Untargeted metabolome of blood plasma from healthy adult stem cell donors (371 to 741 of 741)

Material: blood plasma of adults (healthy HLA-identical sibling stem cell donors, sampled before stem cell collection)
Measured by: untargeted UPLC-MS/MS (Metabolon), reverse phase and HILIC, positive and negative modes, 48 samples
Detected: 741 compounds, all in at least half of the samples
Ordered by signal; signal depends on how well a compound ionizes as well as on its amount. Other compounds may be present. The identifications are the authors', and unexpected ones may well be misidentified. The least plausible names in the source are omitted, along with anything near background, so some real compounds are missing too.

name	seen in
Pyridoxal	48/48
N-Methylhydroxyproline	44/48
CAR 26:1	48/48
LPI 18:0	48/48
Dihydrouridine	48/48
Methionine sulfone	48/48
gamma-Glu-Leu	48/48
2-Hydroxyphytanic acid	48/48
gamma-Glu-Ile	48/48
DG 16:1_20:4	47/48
Linoleoylcholine	48/48
2-Oxobutanoic acid	47/48
Indole-3-propionic acid	48/48
Hydroxyasparagine	48/48
Fumaric acid	48/48
N-Acetylaspartic acid	48/48
DG 18:2_18:3	48/48
gamma-Glu-His	48/48
LPE P-16:0	48/48
Glycodeoxycholic acid	43/48
Formiminoglutamic acid	48/48
Succinylcarnitine	48/48
N1-Acetylspermidine	47/48
2-Aminoheptanoic acid	48/48
gamma-Glu-Ala	45/48
Galactonic acid	43/48
Sphingosine	48/48
Guaiacol sulfate	48/48
1-Pyrroline-5-carboxylic acid	48/48
PI 16:0_18:1	48/48
LPC 24:0	48/48
Pro-Gly	46/48
3-Methylglutarylcarnitine	47/48
CAR 20:4	48/48
PI 18:0_18:1	48/48
N4-Acetylcytidine	48/48
Androstenediol (3beta,17beta) monosulfate	48/48
Cer 18:2;O2/18:0	48/48
1-Methylxanthine	42/48
17-Methylstearic acid	48/48
MG 18:2	43/48
7alpha-Hydroxy-3-oxo-4-cholestenoic acid	48/48
SM 38:3;O2	48/48
Salicylic acid	48/48
5-Hydroxylysine	48/48
4-Guanidinobutanoic acid	48/48
Dihydrothymine	48/48
2,3-Dihydroxyisovaleric acid	46/48
3-Hydroxyisovaleric acid	48/48
Imidazolepropionic acid	48/48
Maleic acid	48/48
16alpha-Hydroxy-DHEA 3-sulfate	48/48
FA 12:2	48/48
Campesterol	48/48
Glycocholic acid	48/48
epsilon-(gamma-Glutamyl)lysine	48/48
Oleoylcholine	48/48
Cer 18:0;O2/18:0	48/48
CAR 20:3	48/48
Orotic acid	48/48
N-Acetylglucosamine or N-Acetylgalactosamine	48/48
Dihydroorotic acid	48/48
Ectoine	48/48
DG 16:0_16:0	48/48
2-Hydroxydecanoic acid	48/48
PI 16:0_18:2	48/48
13-HODE or 9-HODE	48/48
Hydrocinnamic acid	46/48
Cer 17:1;O2/16:0	48/48
N5-Acetylornithine	48/48
Tiglylcarnitine	48/48
Stearidonic acid	48/48
1-Methylinosine	48/48
Phenylacetylcarnitine	48/48
CAR 6:0;DC	48/48
HexCer 18:1;O2/23:1 or HexCer 17:1;O2/24:1	44/48
Stearoylcholine	44/48
gamma-Glutamyl-2-aminobutyric acid	48/48
3-Hydroxybutyrylcarnitine	39/48
4-Pyridoxic acid	48/48
LacCer 18:1;O2/22:0	48/48
3-Methoxytyrosine	48/48
Arachidonoylcholine	48/48
Glucuronic acid	48/48
MG 18:1	26/48
Cholest-4-en-3-one	48/48
CAR 18:3	48/48
CAR 20:1	48/48
3-Methylcatechol sulfate	47/48
Tartronic acid	42/48
CAR 17:0	48/48
N-Formylmethionine	48/48
Caproic acid	48/48
Benzoic acid	48/48
O-Sulfotyrosine	48/48
Glycoursodeoxycholic acid	48/48
3-Hydroxymyristic acid	48/48
16-Hydroxyhexadecanoic acid	48/48
N-Acetylcarnosine	48/48
LPI 18:1	48/48
LPI 18:2	48/48
3-Hydroxystearic acid	47/48
Isovaleric acid	48/48
3-Hydroxyhippuric acid	48/48
3-Hydroxybutyrylglycine	44/48
gamma-Glu-Glu	48/48
Serotonin	48/48
Pyrraline	48/48
1,7-Dimethyluric acid	46/48
Isoursodeoxycholic acid	48/48
Sphinganine 1-phosphate	48/48
5alpha-Pregnane-3beta,20alpha-diol disulfate	48/48
N-Acetylproline	48/48
Phenyllactic acid	48/48
Taurocholenate sulfate	48/48
gamma-Glu-Phe	48/48
Androstenediol (3alpha,17alpha) monosulfate	48/48
beta-Sitosterol	48/48
DG 34:3	40/48
3-Phosphoglyceric acid	48/48
Sphinganine	48/48
Glycochenodeoxycholic acid sulfate	46/48
3-Hydroxydecanoic acid	48/48
9-Hydroxystearic acid	47/48
4-Ethylphenyl sulfate	48/48
N-Acetyl-1-methylhistidine	48/48
Homocitrulline	48/48
3-Hydroxy-2-ethylpropionic acid	48/48
6-Hydroxyindole sulfate	48/48
Cortisol	48/48
Cer 18:2;O2/16:0	48/48
3-Hydroxydodecanoic acid	48/48
DG 18:2_22:6	47/48
Erythritol	48/48
LPE P-18:1	48/48
Perfluorooctanesulfonic acid	48/48
CAR 20:2	48/48
CAR 18:0;DC	48/48
1-Methyluric acid	45/48
Picolinic acid	48/48
CAR 18:1;DC	48/48
Caffeic acid sulfate	27/48
4-Allylphenol sulfate	48/48
N-Acetylhistidine	48/48
5-Methyluridine	48/48
Quinolinic acid	48/48
2-Aminophenol sulfate	48/48
N-Acetylglutamic acid	48/48
21-Hydroxypregnenolone disulfate	48/48
Guanidoacetic acid	48/48
Thymol sulfate	47/48
Hypotaurine	41/48
Cholic acid	46/48
Arabinose	44/48
5-Acetylamino-6-formylamino-3-methyluracil	34/48
2-Hydroxy-3-methylpentanoic acid	48/48
3beta-Hydroxy-5-cholestenoic acid	48/48
Citramalic acid	48/48
FA 22:2	48/48
2-Hydroxyglutaric acid	48/48
S-Allylcysteine	35/48
Indoleacetylcarnitine	45/48
3-Methoxycatechol sulfate	47/48
Cystathionine	47/48
Glycerol 3-phosphate	48/48
Taurochenodeoxycholic acid	47/48
2-Hydroxyisocaproic acid	48/48
Glycodeoxycholic acid sulfate	43/48
Galactosylhydroxylysine	47/48
CAR 24:1	48/48
S-Methylmethionine	42/48
FA 22:3	36/48
Hexadecanedioic acid	48/48
Pimeloylcarnitine or 3-Methyladipoylcarnitine	48/48
Tetradecanedioic acid	48/48
Adenine	48/48
3-Hydroxyoctanoic acid	48/48
Alliin	31/48
3-Hydroxyhexanoic acid	48/48
Pregnenolone sulfate	41/48
DG 30:1	35/48
3-Methylglutaconic acid	48/48
Octadecanedioic acid	47/48
CAR 20:0	47/48
2-Aminooctanoic acid	48/48
Cinnamoylglycine	44/48
Cer 35:1;O2	43/48
Phenylpyruvic acid	48/48
4-Hydroxyhippuric acid	48/48
Dodecanedioic acid	48/48
Taurolithocholic acid 3-sulfate	45/48
gamma-Glu-Trp	48/48
2-Hydroxynervonic acid	48/48
LPI 16:0	48/48
Carboxyethyl-GABA	48/48
Glutaric acid	40/48
3-Methylcytidine	48/48
Chiro-inositol	25/48
Orotidine	41/48
3-(3-Hydroxyphenyl)propanoic acid	41/48
CAR 8:0;DC	45/48
Eicosanedioic acid	48/48
Methylsuccinic acid	43/48
Octadecadienedioic acid	48/48
Ursodeoxycholic acid	43/48
Succinimide	48/48
Androsterone glucuronide	47/48
S-Methylcysteine	45/48
Glycochenodeoxycholic acid glucuronide	48/48
N-Acetylmethionine	48/48
N-Acetylalliin	32/48
Kynurenic acid	48/48
N-Acetyltaurine	48/48
2-Hydroxyoctanoic acid	47/48
Heptanoic acid	39/48
Docosahexaenoylcholine	47/48
Imidazoleacetic acid	27/48
Cysteinesulfinic acid	48/48
PE 18:1_22:6	29/48
N-Acetyl-3-methylhistidine	42/48
N-Methylalanine	43/48
Ribitol	48/48
N-Acetyl-beta-alanine	48/48
Methyl glucopyranoside	44/48
Adipic acid	41/48
6-Oxopiperidine-2-carboxylic acid	48/48
1-Methylhistidine	48/48
PE 18:2_18:2	36/48
p-Cresol glucuronide	43/48
CAR 22:4	46/48
CAR 22:5	45/48
CAR 22:0	48/48
N-Acetylglucosaminylasparagine	47/48
Cortisone	48/48
Dihomo-linolenoylcholine	46/48
N-Palmitoyl serine	40/48
N6-Acetyllysine	48/48
Xylose	35/48
2-Furoylglycine	33/48
Perfluorooctanoic acid	48/48
Pristanic acid	42/48
Methyl 4-hydroxybenzoate sulfate	42/48
N-Acetyl-2-aminooctanoic acid	48/48
MG 14:0	24/48
Gentisic acid	40/48
beta-Guanidinopropionic acid	31/48
CAR 22:6	48/48
Methyl indole-3-acetate	46/48
N-Acetylglutamine	48/48
FA 16:1;DC	47/48
LPC 26:0	44/48
CAR 3:0;DC	48/48
Thyroxine	48/48
C-Glycosyltryptophan	47/48
Propionylglycine	38/48
5alpha-Pregnan-3beta,20alpha-diol sulfate	47/48
Hydantoin-5-propionic acid	45/48
Etiocholanolone glucuronide	47/48
Sucrose	31/48
N-Palmitoylglycine	48/48
7-Methyluric acid	43/48
Glutamic acid 5-methyl ester	34/48
Taurodeoxycholic acid	35/48
5alpha-Androstane-3beta,17alpha-diol disulfate	39/48
N6-Methyladenosine	48/48
N-Acetylvaline	48/48
Cer 32:1;O2	36/48
N-Acetylaspartylglutamic acid	46/48
Azelaic acid	35/48
DG 14:0_16:0	30/48
4-Vinylguaiacol sulfate	32/48
Sphingadienine	30/48
gamma-CEHC	48/48
LPG 18:1	36/48
Dopamine 3-O-sulfate	48/48
Docosanedioic acid	46/48
Salicyluric acid	48/48
Isobutyrylglycine	43/48
2-Isopropylmalic acid	25/48
2-Hydroxyeicosanoic acid	48/48
Sedoheptulose	24/48
Oxindole	33/48
1,3,7-Trimethyluric acid	42/48
N-Acetylphenylalanine	48/48
beta-Citrylglutamic acid	48/48
Vanillylmandelic acid	42/48
N-Acetylcadaverine	27/48
gamma-Glu-Tyr	46/48
N-Oleoyl serine	46/48
Spermidine	35/48
LPA 18:2	43/48
o-Cresol sulfate	38/48
N-Acetylleucine	48/48
PE 16:0_16:0	40/48
Pregnanediol 3-O-glucuronide	44/48
1,3-Dimethyluric acid	44/48
SPB 16:1;O2	48/48
Sebacic acid	38/48
Isovalerylglycine	38/48
Taurocholic acid	37/48
FA 12:1;DC	40/48
Benzoylcarnitine	33/48
PE 16:0_18:0	29/48
Ferulic acid 4-sulfate	31/48
N-Acetyltryptophan	48/48
5alpha-Pregnan-3beta,20beta-diol monosulfate	45/48
Val-Leu	38/48
Trp-Leu	42/48
N-Formylphenylalanine	43/48
5alpha-Androstane-3beta,17beta-diol monosulfate	41/48
Hyocholic acid	39/48
Hexanoylglutamine	45/48
Anandamide	40/48
N-Formylanthranilic acid	47/48
Glycerophosphoglycerol	44/48
N-Oleoyl taurine	38/48
5-Hydroxyhexanoic acid	29/48
N-Acetylisoleucine	47/48
12,13-DiHOME	32/48
N6-Carbamoylthreonyladenosine	48/48
LPG 16:0	38/48
9,10-DiHOME	31/48
4-Methoxyphenol sulfate	47/48
Hydroquinone sulfate	42/48
N-Acetyltyrosine	47/48
4-Hydroxyphenylpyruvic acid	38/48
Acisoga	47/48
Glycohyocholic acid	39/48
3,7-Dimethyluric acid	44/48
4-Methylguaiacol sulfate	38/48
N-Acetylcitrulline	36/48
Linoleoyl ethanolamide	40/48
Umbelliferone sulfate	34/48
Methylguanidine	32/48
Carnosine	34/48
Lanthionine	24/48
3-Acetylphenol sulfate	37/48
5alpha-Androstane-3alpha,17beta-diol disulfate	35/48
Urobilin	25/48
Inosine	42/48
Cytosine	24/48
N-Stearoylserine	40/48
LPG 18:2	31/48
Eicosapentaenoylcholine	26/48
3-Hydroxysebacic acid	27/48
Ethyl glucuronide	31/48
N2,N5-Diacetylornithine	45/48
1,2,3-Benzenetriol sulfate	26/48
Glycomuricholic acid	32/48
Vanillactic acid	38/48
Eugenol sulfate	33/48
5alpha-Pregnane-diol disulfate	32/48
Phenylacetic acid	42/48
Homovanillic acid	31/48
Deoxyuridine	43/48
Glycerophosphoinositol	25/48
2'-O-Methyluridine	44/48
3-(3-Hydroxyphenyl)propionic acid sulfate	33/48
Hexanoylglycine	27/48
Tyramine O-sulfate	33/48
S-Adenosylhomocysteine	41/48
4-Acetylphenol sulfate	37/48
LPG 18:0	30/48
5alpha-Androstan-3alpha,17alpha-diol monosulfate	28/48
Indole-3-carboxylic acid	43/48
Phenylacetylglutamic acid	31/48
Indoleacetyl glutamine	31/48
4-Hydroxyphenylacetylglutamine	28/48
17alpha-Hydroxypregnenolone 3-sulfate	24/48
N-Acetylkynurenine	28/48
FAD	26/48